Shoot metabolites of Lotus burttii under gradual NaCl stress versus unsalted controls

Lotus burttii is a wild diploid relative of the model legume Lotus japonicus. Seedlings grown in soil were watered with nutrient solution whose NaCl content was raised from 50 to 100 to 150 mM in 4-day steps, starting 8 days after imbibition. Controls received no added salt. Whole shoots (leaves, petioles and stems) were harvested after 32 days of cultivation and their polar metabolites profiled by GC-TOF-MS.

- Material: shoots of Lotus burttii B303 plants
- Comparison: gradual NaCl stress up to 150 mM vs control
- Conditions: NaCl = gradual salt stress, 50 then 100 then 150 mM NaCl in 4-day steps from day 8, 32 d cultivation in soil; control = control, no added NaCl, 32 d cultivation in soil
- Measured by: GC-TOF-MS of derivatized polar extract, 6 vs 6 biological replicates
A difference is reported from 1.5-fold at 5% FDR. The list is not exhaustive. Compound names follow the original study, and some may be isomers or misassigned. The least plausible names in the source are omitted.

Of 42 compounds compared, 5 were higher and 8 lower in “NaCl” than in “control”.

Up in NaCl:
metabolite,fold_change,q
Glycerophosphoglycerol,3.1-fold,0.0007
Serine,3.1-fold,0.03
Maltose,2.4-fold,0.004
Glyceric acid,2.2-fold,0.0004
Phosphate,1.6-fold,0.02

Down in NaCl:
metabolite,fold_change,q
Methyl glucoside,3.1-fold,0.001
Lysine,2.9-fold,0.0005
Glucose,2.8-fold,0.003
Threonic acid,2.3-fold,4e-05
Citric acid,2.1-fold,0.0003
Fumaric acid,1.9-fold,0.003
Putrescine,1.9-fold,0.0005
Erythronic acid,1.9-fold,4e-05

Serine and glyceric acid, both intermediates of photorespiration, rise under salt, together with glycerophosphoglycerol. The TCA-cycle acids citric and fumaric acid fall, as do the ascorbate breakdown products threonic and erythronic acid.